TG 17:0_30:1

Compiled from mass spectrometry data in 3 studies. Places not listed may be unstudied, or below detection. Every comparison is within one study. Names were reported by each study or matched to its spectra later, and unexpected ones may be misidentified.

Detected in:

• breast cancer cell lines (Homo sapiens); 1 study
• EO771 cells (Mus musculus); 1 study
• blubber (Tursiops truncatus); 1 study

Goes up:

• mouse EO771 breast cancer cells | palmitoleic acid (5 µM, 2 days) vs DMSO | 1.5× (n=3)